**TG 18:0_34:3**

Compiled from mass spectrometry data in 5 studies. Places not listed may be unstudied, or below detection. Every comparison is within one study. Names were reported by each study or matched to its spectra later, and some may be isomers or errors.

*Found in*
  N/TERT-1 cells (Homo sapiens): 1 study
  blood serum (Homo sapiens): 1 study
  blood plasma (Homo sapiens): 1 study
  breast cancer cell lines (Homo sapiens): 1 study
  EO771 cells (Mus musculus): 1 study

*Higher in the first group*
  EDTA blood plasma of adults; 6 months after COVID-19 hospitalization vs healthy controls: 1.7x (n=28)
  mouse EO771 breast cancer cells; palmitoleic acid (5 µM, 2 days) vs DMSO: 5.8x (n=3)